== Intracellular metabolites of young and old Coscinodiscus radiatus diatom cells in control medium or in filtrates of two marine bacteria ==

Cells of the bloom-forming diatom Coscinodiscus radiatus were taken either from young cultures (under 20 days) or from old, nutrient-starved cultures (over 30 days). They were incubated for 3 days in fresh f/2 medium with silicate and a mix of amino acids, or in cell-free 0.2 µm filtrates of Marinobacter sp. CS1 or Mameliella sp. CS4 grown in that medium. CS1 filtrate inhibits diatom division and induces extracellular vesicle release, which the study links to aging and to the methionine cycle. The panel covers annotated compounds, mostly from the methionine cycle and related sulfur, polyamine and osmolyte metabolism.

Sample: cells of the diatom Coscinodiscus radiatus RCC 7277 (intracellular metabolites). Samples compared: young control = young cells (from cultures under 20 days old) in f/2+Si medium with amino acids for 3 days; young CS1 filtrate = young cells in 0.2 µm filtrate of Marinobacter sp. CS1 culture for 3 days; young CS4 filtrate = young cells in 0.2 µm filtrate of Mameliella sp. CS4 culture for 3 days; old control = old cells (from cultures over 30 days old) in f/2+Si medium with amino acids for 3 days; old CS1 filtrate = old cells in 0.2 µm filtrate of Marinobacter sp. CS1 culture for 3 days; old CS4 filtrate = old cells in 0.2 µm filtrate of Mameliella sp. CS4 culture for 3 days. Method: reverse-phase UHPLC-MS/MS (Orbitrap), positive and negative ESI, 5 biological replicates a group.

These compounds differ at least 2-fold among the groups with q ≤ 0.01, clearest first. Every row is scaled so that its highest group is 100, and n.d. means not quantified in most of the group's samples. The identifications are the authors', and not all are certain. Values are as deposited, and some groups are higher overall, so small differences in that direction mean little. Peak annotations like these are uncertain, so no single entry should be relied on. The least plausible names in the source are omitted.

Glutathione | young control = 4, young CS1 filtrate = 100, young CS4 filtrate = 22, old control = 6, old CS1 filtrate = <1, old CS4 filtrate = <1
Ornithine | young control = 74, young CS1 filtrate = 36, young CS4 filtrate = 70, old control = 100, old CS1 filtrate = <1, old CS4 filtrate = 11
CAR 4:0 | young control = 3, young CS1 filtrate = 2, young CS4 filtrate = 2, old control = 100, old CS1 filtrate = 11, old CS4 filtrate = 14
2,3-Dihydroxypropane-1-sulfonic acid | young control = 100, young CS1 filtrate = 33, young CS4 filtrate = 46, old control = 35, old CS1 filtrate = 10, old CS4 filtrate = 14
Arginine | young control = 89, young CS1 filtrate = 85, young CS4 filtrate = 100, old control = 75, old CS1 filtrate = 16, old CS4 filtrate = 22
Glutamic acid | young control = 30, young CS1 filtrate = 92, young CS4 filtrate = 100, old control = 48, old CS1 filtrate = 25, old CS4 filtrate = 34
Methionine | young control = 42, young CS1 filtrate = 88, young CS4 filtrate = 21, old control = 100, old CS1 filtrate = 43, old CS4 filtrate = 23
S-Adenosylhomocysteine | young control = 28, young CS1 filtrate = 100, young CS4 filtrate = 67, old control = 52, old CS1 filtrate = 40, old CS4 filtrate = 85
Spermidine | young control = 18, young CS1 filtrate = 16, young CS4 filtrate = 11, old control = 100, old CS1 filtrate = 45, old CS4 filtrate = 67
Methionine sulfoxide | young control = 89, young CS1 filtrate = 100, young CS4 filtrate = 36, old control = 51, old CS1 filtrate = 27, old CS4 filtrate = 17
CAR 2:0 | young control = 100, young CS1 filtrate = 39, young CS4 filtrate = 45, old control = 82, old CS1 filtrate = 40, old CS4 filtrate = 67
N6-Methyladenosine | young control = 67, young CS1 filtrate = 46, young CS4 filtrate = 24, old control = 100, old CS1 filtrate = 27, old CS4 filtrate = 43
Adenosine | young control = 30, young CS1 filtrate = 60, young CS4 filtrate = 76, old control = 15, old CS1 filtrate = 100, old CS4 filtrate = 59
EPA | young control = 23, young CS1 filtrate = 67, young CS4 filtrate = 65, old control = 59, old CS1 filtrate = 97, old CS4 filtrate = 100
Choline | young control = 74, young CS1 filtrate = 47, young CS4 filtrate = 53, old control = 93, old CS1 filtrate = 63, old CS4 filtrate = 100

Glutathione peaks sharply in young cells exposed to CS1 filtrate and stays low in every other group, and methionine is highest in old control cells and in CS1-treated young cells. Spermidine and butyrylcarnitine (CAR 4:0) are highest in old control cells. Arginine and ornithine fall steeply in old cells kept in either bacterial filtrate.